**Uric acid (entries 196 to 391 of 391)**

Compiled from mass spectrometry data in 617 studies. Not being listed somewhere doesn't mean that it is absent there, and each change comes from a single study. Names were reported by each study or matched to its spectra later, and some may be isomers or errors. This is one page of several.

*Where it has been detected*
promastigotes (Leishmania donovani) — 1 study
hemolymph plasma (Litopenaeus vannamei with Vibrio parahaemolyticus) — 1 study
shoot (Lotus burttii) — 1 study
shoot (Lotus corniculatus) — 1 study
shoot (Lotus creticus) — 1 study
shoot (Lotus filicaulis) — 1 study
shoot (Lotus japonicus) — 1 study
shoot (Lotus tenuis) — 1 study
shoot (Lotus uliginosus) — 1 study
forewing (Lycorma delicatula) — 1 study
anterior insular cortex (Macaca fascicularis) — 1 study
parietal cortex (Macaca fascicularis) — 1 study
primary visual cortex (Macaca fascicularis) — 1 study
hepatopancreas (Macrobrachium nipponense) — 1 study
hemolymph (Macrobrachium rosenbergii) — 1 study
feces (Manis javanica with Manis pentadactyla) — 1 study
seed (Medicago truncatula) — 1 study
intestinal contents (Micropterus salmoides) — 1 study
glioblastoma (Mus musculus) — 1 study
cecal contents (Mus musculus with Clostridioides difficile) — 1 study
duodenal contents (Mus musculus) — 1 study
jejunal contents (Mus musculus) — 1 study
ileal contents (Mus musculus) — 1 study
feces (Mus musculus with Romboutsia ilealis) — 1 study
lung (Mus musculus with Aspergillus fumigatus) — 1 study
brown adipocytes (Mus musculus) — 1 study
sperm (Mus musculus) — 1 study
skin (Mus musculus) — 1 study
blood (Mus musculus) — 1 study
dorsal skin (Mus musculus) — 1 study
feces (Mus musculus with Chlamydia muridarum) — 1 study
C2C12 cells (Mus musculus) — 1 study
bone marrow-derived dendritic cells (Mus musculus) — 1 study
oral squamous cell carcinoma (Mus musculus) — 1 study
femur (Mus musculus) — 1 study
heart left ventricle (Mus musculus) — 1 study
feces (Mus musculus with Rhizopus microsporus) — 1 study
hepatocellular carcinoma (Mus musculus) — 1 study
jejunum (Mus musculus) — 1 study
frontal lobe (Mus musculus) — 1 study
feces (Mus musculus with Limosilactobacillus fermentum) — 1 study
4T1 tumor (Mus musculus) — 1 study
MSIE cells (Mus musculus) — 1 study
feces (Mus musculus with Saccharomyces boulardii) — 1 study
intestine (Mus musculus) — 1 study
colorectal tumor (Mus musculus) — 1 study
subcutaneous adipose tissue (Mus musculus) — 1 study
colonic contents (Mus musculus) — 1 study
gut contents (Mus musculus) — 1 study
intestinal contents (Mus musculus with Escherichia coli) — 1 study
stomach (Mus musculus) — 1 study
small intestinal content (Mus musculus) — 1 study
epididymal white adipose tissue (Mus musculus) — 1 study
visceral white adipose tissue (Mus musculus) — 1 study
urine (Mus musculus) — 1 study
embryonic stem cells (Mus musculus) — 1 study
prostate (Mus musculus) — 1 study
fetal serum (Mus musculus) — 1 study
embryonic fibroblasts (Mus musculus) — 1 study
striatum (Mus musculus) — 1 study
blood serum (Mus musculus with Babesia microti) — 1 study
articular cartilage (Mus musculus) — 1 study
bone marrow monocytes (Mus musculus) — 1 study
blood serum (Oreochromis niloticus) — 1 study
blood plasma (Oryctolagus cuniculus) — 1 study
abdominal aorta (Oryctolagus cuniculus) — 1 study
blood plasma (Ovis aries) — 1 study
colonic contents (Ovis aries) — 1 study
feces (Ovis aries) — 1 study
rumen contents (Ovis aries) — 1 study
longissimus dorsi muscle (Ovis aries) — 1 study
milk (Ovis aries) — 1 study
feces (Panthera tigris altaica) — 1 study
gill (Penaeus vannamei) — 1 study
mycelium (Penicillium italicum) — 1 study
hemolymph (Plagiodera versicolora) — 1 study
colon (Rattus norvegicus) — 1 study
cecal content (Rattus norvegicus) — 1 study
lung (Rattus norvegicus) — 1 study
left ventricle (Rattus norvegicus) — 1 study
feces (Rhinolophus ferrumequinum) — 1 study
gill (Scapharca subcrenata) — 1 study
cultured cells (Schizosaccharomyces pombe) — 1 study
intestinal contents (Siniperca chuatsi) — 1 study
glandular trichome (Solanum lycopersicum) — 1 study
embryo (Strongylocentrotus purpuratus) — 1 study
cervix (Sus scrofa) — 1 study
endometrium (Sus scrofa) — 1 study
placenta (Sus scrofa) — 1 study
milk (Sus scrofa) — 1 study
liver (Sus scrofa) — 1 study
feces (Taeniopygia guttata) — 1 study
pupa (Telenomus remus) — 1 study
feces (Trachemys scripta elegans) — 1 study
grain (Triticum aestivum) — 1 study
semen (Tursiops truncatus) — 1 study
seminal plasma (Tursiops truncatus) — 1 study
leaf (Vitis vinifera) — 1 study
leaf (Zea mays) — 1 study
compost (microbial community) — 1 study
soil (microbial community with Glycine max) — 1 study
hindgut (microbial community with Apis mellifera) — 1 study
compost (microbial community with Agaricus bisporus) — 1 study
rhizosphere (microbial community with Nicotiana tabacum) — 1 study
kefir (microbial community with Bos taurus) — 1 study
supragingival dental plaque (microbial community with Homo sapiens) — 1 study
hindgut (microbial community with Bombus terrestris) — 1 study

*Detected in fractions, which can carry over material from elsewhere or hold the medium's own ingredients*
cell suspension culture, soluble fraction (Arabidopsis thaliana) — 1 study
cultured cells, culture medium (Aspergillus fumigatus) — 1 study
flower, culture medium (Dendrobium officinale) — 1 study
cultured cells, culture medium (Enterococcus faecalis) — 1 study
cultured cells, culture medium (Gordonia sp. HAEJ-1) — 1 study
urine, extracellular vesicles (Homo sapiens) — 1 study
gastric cancer organoids, culture medium (Homo sapiens) — 1 study
Caco-2 cells, culture medium (Homo sapiens) — 1 study
HCE-T cells, culture medium (Homo sapiens) — 1 study
red blood cells, erythrocytes (Homo sapiens) — 1 study
cultured cells, culture medium (Lacticaseibacillus rhamnosus) — 1 study
cultured cells, culture medium (Leucobacter sp. HA-1 with Gordonia sp. HAEJ-1) — 1 study
cultured cells, culture medium (Limosilactobacillus fermentum) — 1 study
proximal colon, mucus (Mus musculus) — 1 study
mid colon, mucus (Mus musculus) — 1 study
distal colon, mucus (Mus musculus) — 1 study
MSIE cells, culture medium (Mus musculus) — 1 study
root, root exudates (Musa acuminata) — 1 study
root, root exudate (Prunus persica) — 1 study
cultured cells, culture medium (Staphylococcus aureus) — 1 study
gut microbiome culture, culture medium (microbial community) — 1 study
biological soil crust, soil water (microbial community) — 1 study

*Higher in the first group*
blood plasma of Chinchilla rabbits; Nitroproston vs saline vehicle, 2 min after i.v. injection: 1.8x (n=6)
blood plasma of Chinchilla rabbits; Nitroproston vs saline vehicle, 8 min after i.v. injection: 3.2x (n=6)
blood plasma of Chinchilla rabbits; Nitroproston vs saline vehicle, 18 min after i.v. injection: 2.8x (n=6)
blood plasma of Chinchilla rabbits; Nitroproston vs saline vehicle, 24 min after i.v. injection: 2.9x (n=6)
blood plasma of Chinchilla rabbits; Nitroproston vs saline vehicle, 60 min after i.v. injection: 3.7x (n=6)
blood serum of BALB/c mice; co-housed with pet store mice (4 weeks) vs specific pathogen-free, BALB/c: 1.8x (n=6)
serum of Sprague-Dawley rats; podophyllotoxin (20 mg/kg/day) vs control: 2.5x (n=7)
brain tissue (cortex, hippocampus and thalamus) of male C57BL/6J mice; stroke ipsilateral vs sham, 2 weeks: 1.6x (n=6)
brain tissue (cortex, hippocampus and thalamus) of male C57BL/6J mice; stroke ipsilateral vs sham, 4 weeks: 1.6x (n=6)
brain tissue (cortex, hippocampus and thalamus) of male C57BL/6J mice; stroke ipsilateral vs sham, 8 weeks: 1.6x (n=6)
mid-brain segment including basal ganglia of C57BL/6 mice; postnatal day 56 vs postnatal day 21, vehicle-treated: 1.9x (n=6)
colon tissue of male C57BL/6 mice; DSS-induced colitis vs healthy control: 3.1x (n=6)
conditioned MRS culture medium of Limosilactobacillus fermentum strain M5e grown anaerobically; 6400 µmol/L uric acid (48 h) vs plain MRS medium: 2.7x (n=3)
duodenal contents of male C57BL/6 mice; 30% alcohol (8 weeks) vs no alcohol: 1.9x (n=6)
embryos laid by blood-fed Anopheles gambiae females; 22-24 h vs 4-6 h after laying, dsGFP control embryos: 4.2x (n=3)
embryos laid by blood-fed Anopheles gambiae females; 36-38 h vs 4-6 h after laying, dsGFP control embryos: 11x (n=3)
immortalized mouse embryonic fibroblasts (Pkm2 floxed, Cre-ER); Pkm2 knockout (4-hydroxytamoxifen-induced Cre-ER) vs wild type: 3.3x (n=4)
feces of specific pathogen-free mice; capsaicin (4 weeks) vs placebo: 2.3x (n=6)
colonic and rectal feces of neonatal Wistar rats; hypoxic-ischemic brain damage vs sham surgery, both given saline: 2x (n=6)
feces of female C57BL/6J mice; antibiotic treatment vs untreated: 5x (n=8)
left ventricular myocardium of male C57BL/6J mice; myocardial ischemia-reperfusion (infarct border zone) vs sham: 3x (n=8)
hemolymph plasma of Pacific white shrimp (Litopenaeus vannamei); Vibrio parahaemolyticus challenge vs saline, both with control dsRNA: 3x (n=6)
hippocampus of male C57BL/6J mice; chronic unpredictable mild stress (4 weeks) vs unstressed control: 1.7x (n=6)
kidney of adult male C57BL/6 mice; ischemia-reperfusion injury vs sham surgery (day 21): 6x (n=4)
kidney of adult male C57BL/6 mice; unilateral ischemia-reperfusion vs sham surgery (day 10): 5.2x (n=4)
left kidneys of male C57BL/6J mice; unilateral ureteral obstruction (14 days) vs sham, proximal tubule Insig1 knockout: 1.6x (n=5)
leaves of 5-6-week-old Arabidopsis thaliana plants; ino80 mutant vs wild type, 6 h after Botrytis cinerea inoculation: 9.6x (n=6)
leaves of 5-6-week-old Arabidopsis thaliana plants; ino80 mutant vs wild type, 12 h after Botrytis cinerea inoculation: 9.5x (n=6)
leaves of 2-month-old greenhouse-grown Amaranthus caudatus plants; cultivar Emerald Tassels vs Coral Fountain: 5.5x (n=3)
leaves of field-grown Vitis vinifera 'Malvasia Fina' vines; esca scorched vs chlorotic leaves: 1.7x (n=6)
leaves of 5-week-old Arabidopsis thaliana plants (Col-0 background); P. syringae DC3000 vs mock (72 h), cdk8 mutant: 2x (n=4)
leaves of 5-week-old Arabidopsis thaliana plants (Col-0 background); med16 mutant vs wild type, both mock-treated (24 h): 1.7x (n=4)
liver of young male C57BL/6J mice; modified 30% cellulose fiber diet vs regular diet: 1.6x (n=5)
liver of young male C57BL/6J mice; 30% inulin fiber diet vs regular diet: 1.6x (n=5)
nasal mucus from patients with chronic rhinosinusitis; olfactory dysfunction vs normal olfaction, both with chronic rhinosinusitis: 2.3x (n=19)
human PC-3M prostate cancer cells; KMT9α siRNA knockdown vs control siRNA (72 h): 3.1x (n=6)
dorsolateral prostate lobes of 24-week-old FVB mice; Hi-MYC vs wild type, both on control diet: 7.3x (n=6)
dorsolateral prostate lobes of 24-week-old FVB mice; Hi-MYC vs wild type, both on high-fat diet: 7x (n=6)
urine of female C57BL/6 mice; TCDD 30 µg/kg vs sesame oil vehicle (every 4 days, day 26): 1.9x (n=4)

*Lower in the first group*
blood plasma of patients undergoing cholecystectomy in Nepal; S. Typhi gallbladder carriage vs non-carriage surgical controls: 2.1x (n=12)
human blood serum; traumatic intracerebral hemorrhage vs controls: 1.8x (n=10)
serum of adult COVID-19 patients without major comorbidities; critical vs asymptomatic COVID-19: 2.2x (n=5)
serum of adult COVID-19 patients without major comorbidities; fatal vs asymptomatic COVID-19: 2x (n=16)
blood serum of 87-week-old female C57BL/6J mice; calorie restriction in two meals (fasted overnight) vs ad libitum feeding (not fasted): 1.6x (n=8)
blood serum of 87-week-old female C57BL/6J mice; 4 h time-restricted feeding (fasted overnight) vs ad libitum feeding (not fasted): 1.8x (n=7)
myotubes differentiated in culture from mouse C2C12 myoblasts; 200 µM resveratrol (4 h) vs untreated: 2.3x (n=3)
left colon tissue from colorectal cancer patients; left-sided tubular adenocarcinoma vs matched normal colon: 5.2x (n=10)
right colon tissue from colorectal cancer patients; right-sided tubular adenocarcinoma vs normal right colon: 3.2x (n=10)
right colon tissue from colorectal cancer patients; right-sided mucinous adenocarcinoma vs normal right colon: 2.3x (n=10)
feces of human infants at risk of allergy; 12 months vs 6 months, vaginally delivered non-allergic infants: 3.1x (n=39)
feces of gnotobiotic C57BL/6J mice; bacteria plus yeast colonization vs germ-free, at 9 weeks: 3.3x (n=4)
feces of gnotobiotic C57BL/6J mice; bacteria plus yeasts vs yeasts alone, at 4 weeks: 6x (n=3)
colonic and rectal feces of neonatal Wistar rats; sodium butyrate vs saline for 2 weeks, both after hypoxic-ischemic brain damage: 2.1x (n=6)
feces of Gansu red deer (Cervus elaphus kansuensis); wild vs captive red deer: 17x (n=6)
heads of adult male Drosophila melanogaster (w1118CS); high sugar diet (7 days) vs control diet, both refed with glucose: 3.3x (n=5)
hemolymph of third-instar Plagiodera versicolora larvae; Rosenbergiella nectarea mono-colonization vs germ-free: 4.8x (n=3)
intestine of C57BL/6 mice; LPS-induced sepsis vs untreated: 3.1x (n=7)
leaves of Zea mays B73 seedlings; PEG-6000 osmotic stress (96 h) vs before treatment: 5.5x (n=3)
leaves of 2-month-old greenhouse-grown Amaranthus cruentus plants; cultivar Hopi Red Dye vs Golden Giant: 1.8x (n=3)
skin biopsies from the lower leg of older human adults; acute wound edge day 7 vs unwounded skin: 1.5x (n=13)
filter-sterilized spent whey from cow milk fermented by Lactococcus lactis kefir isolates; Acetobacter fabarum vs mock inoculation of L. lactis spent whey (72 h): 1.6x (n=12)
filter-sterilized spent whey from cow milk fermented by Lactococcus lactis kefir isolates; Acetobacter fabarum vs mock inoculation of L. lactis spent whey (24 h): 1.6x (n=12)
bodies (thorax and abdomen) of adult male Drosophila melanogaster (w1118CS); high sugar diet (7 days) vs control diet, both fasted: 1.5x (n=5)

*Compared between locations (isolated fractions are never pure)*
brain tissue (cortex, hippocampus and thalamus) of male C57BL/6J mice; ipsilateral vs contralateral hemisphere, 2 weeks after stroke: 1.7x higher (n=6)
Mus musculus; colonic vs duodenal contents, control mice: 1.7x lower (n=6)
Solanum habrochaites; glandular trichomes vs leaves, S. habrochaites LA1777: 2.8x higher (n=3)
Mus musculus; liver vs dorsal skin, both after ethanol alone: 3.8x lower (n=3)